# Metabolites in whole mouse kidney profiled by GC-MS

Whole kidneys from adult C57BL/6N mice were excised, weighed, rinsed in saline and homogenized in cold methanol, and their metabolites were profiled by untargeted gas chromatography-mass spectrometry after derivatization. The kidney filters blood and concentrates urine, and its medulla accumulates organic osmolytes to withstand high salt and urea.

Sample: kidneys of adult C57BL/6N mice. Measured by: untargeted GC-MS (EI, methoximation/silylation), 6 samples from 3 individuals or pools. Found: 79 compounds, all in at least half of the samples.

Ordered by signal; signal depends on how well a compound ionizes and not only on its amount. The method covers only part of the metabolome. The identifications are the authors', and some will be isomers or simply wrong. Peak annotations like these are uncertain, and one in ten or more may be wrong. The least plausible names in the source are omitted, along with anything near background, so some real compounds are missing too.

1. myo-Inositol
2. Glycerol 1-phosphate
3. Phosphate
4. Lactic acid
5. Glucose
6. Glutamic acid
7. Glycine
8. Urea
9. Sorbitol
10. Phosphoethanolamine
11. Taurine
12. Cysteine
13. Inosine
14. Succinic acid
15. AMP
16. Cholesterol
17. Aspartic acid
18. Glycerol
19. Palmitic acid
20. Adenosine
21. UMP
22. Stearic acid
23. Aminomalonic acid
24. Alanine
25. Hypoxanthine
26. Malic acid
27. Dehydroascorbic acid
28. IMP
29. 1-Methylnicotinamide
30. Citric acid
31. Ethanolamine
32. Threonine
33. GABA
34. Xanthine
35. Phenylalanine
36. Fumaric acid
37. 5-Methyluridine
38. Serine
39. Gluconic acid
40. Linoleic acid
41. Isoleucine
42. Arachidonic acid
43. Valine
44. Ribose 5-phosphate
45. Pyrophosphate
46. Lysine
47. Tyrosine
48. beta-Alanine
49. Ascorbic acid
50. Uridine
51. trans-4-Hydroxyproline
52. Threonic acid
53. Pantothenic acid
54. Cysteinesulfinic acid
55. Cystine
56. Proline
57. Guanosine
58. Adenine
59. Methionine
60. Glycolic acid
61. Creatinine
62. 3-Phosphoglyceric acid
63. Palmitoleic acid
64. Glycerol 2-phosphate
65. Uric acid
66. 2-Aminoadipic acid
67. Putrescine
68. Threitol
69. Lauric acid
70. Glucose 6-phosphate
71. Pyruvic acid
72. Tryptophan
73. 2-Hydroxyvaleric acid
74. Glyceric acid
75. 5'-Methylthioadenosine
76. Methylsuccinic acid
77. 3,4-Dihydroxybutyric acid
78. Campesterol
79. Capric acid

myo-Inositol, urea and sorbitol rank high, matching the osmolytes and solutes expected in renal medulla and urine; the abundant glycerol 1-phosphate may partly derive from the osmolyte glycerophosphocholine. Whole-organ extracts include blood and urine within the tissue, which may contribute glucose, lactate and urea.